## Metabolites in culture medium of patient-derived glioblastoma stem-like cell spheroids (HILIC LC-MS, negative mode)

Glioblastoma stem-like cells derived from a patient's tumour were grown as spheroids, and their spent culture medium was collected for untargeted metabolite profiling. Glioblastoma stem-like cells are a self-renewing tumour subpopulation thought to drive growth and recurrence. The medium contains both supplied nutrients and what the cells secrete or leave behind.

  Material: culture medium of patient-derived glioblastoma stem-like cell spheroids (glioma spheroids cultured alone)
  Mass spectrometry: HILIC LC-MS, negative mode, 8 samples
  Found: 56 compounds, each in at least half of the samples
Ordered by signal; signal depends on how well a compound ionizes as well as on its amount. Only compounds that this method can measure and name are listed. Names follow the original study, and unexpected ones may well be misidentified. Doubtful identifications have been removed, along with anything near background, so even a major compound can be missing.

  Ketoleucine
  Isoleucine
  Pantothenic acid
  Lactic acid
  Phenylalanine
  Glutamine
  Tyrosine
  3-Methyl-2-oxobutanoic acid
  Linoleic acid
  Tryptophan
  Stearic acid
  Methionine
  Uridine
  Threonine
  Citric acid
  myo-Inositol
  Ala-Gln
  Folic acid
  4-Pyridoxic acid
  Pyroglutamic acid
  N-Acetylaspartic acid
  Glycine
  3-Hydroxy-3-methylglutaric acid
  Serine
  Myristic acid
  Malic acid
  Palmitoleic acid
  Pyridoxal
  FA 20:3
  Lauric acid
  Succinic acid
  2-Hydroxy-3-methylbutyric acid
  2-Hydroxyglutaric acid
  Docosahexaenoic acid
  Hydroxyphenyllactic acid
  Proline
  cis-Aconitic acid
  Glutaric acid
  FA 22:4
  N-Acetylaspartylglutamic acid
  Methionine sulfoxide
  Adenine
  LPE 18:1
  PI 38:4
  PS 18:0_22:6
  UDP-N-acetylglucosamine
  PI 36:1
  PI 36:2
  PS 16:0_18:1
  Glutathione disulfide
  PI 34:2
  LPA 18:1
  PS 18:0_20:4
  LPE 16:0
  PI 38:5
  PI 36:4

Amino acids and vitamins supplied in the medium dominate, together with the branched-chain keto acids ketoleucine and 3-methyl-2-oxobutanoic acid and a prominent lactic acid signal consistent with glycolytic tumour cells. Pyroglutamic acid can form non-enzymatically from glutamine during handling and analysis, so its level may partly reflect glutamine in the medium.